Sterol lipids in the anterior cerebral cortex of 6-week-old female C57BL/6J mice

The anterior part of the cerebral cortex was dissected from young adult female mice and analysed for sterols. Extracts were saponified, so the measurements cover both free and fatty-acid-esterified sterols. Sterols were derivatized with picolinic acid and identified by liquid chromatography coupled to ion mobility and tandem mass spectrometry.

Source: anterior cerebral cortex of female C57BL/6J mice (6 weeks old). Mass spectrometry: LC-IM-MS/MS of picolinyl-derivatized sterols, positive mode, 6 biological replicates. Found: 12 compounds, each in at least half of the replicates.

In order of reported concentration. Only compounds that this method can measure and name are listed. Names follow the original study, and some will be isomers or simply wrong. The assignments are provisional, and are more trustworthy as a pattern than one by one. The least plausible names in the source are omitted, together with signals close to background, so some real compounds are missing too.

Cholesterol; Zymosterol; Desmosterol; 7-Dehydrocholesterol; Cholestanol; Campesterol; 4beta-Hydroxycholesterol; 7alpha-Hydroxycholesterol; 24,25-Dihydrolanosterol; 5,6alpha-Epoxycholesterol; 7-Ketocholesterol; Lanosterol.

Cholesterol is by far the top row, followed by its precursors zymosterol, desmosterol and 7-dehydrocholesterol, as expected in a brain that still makes its own cholesterol. The epoxy- and keto-cholesterols can form partly by autoxidation during handling, despite the antioxidant added, so their levels are best read with caution.